**LPC 18:4**

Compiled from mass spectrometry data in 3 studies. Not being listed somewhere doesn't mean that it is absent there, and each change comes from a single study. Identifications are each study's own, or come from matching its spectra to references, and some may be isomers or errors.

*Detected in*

- young adult (Caenorhabditis elegans); 1 study
- cultured cells (Chlorella); 1 study
- ovary (Mytilus edulis); 1 study
- testis (Mytilus edulis); 1 study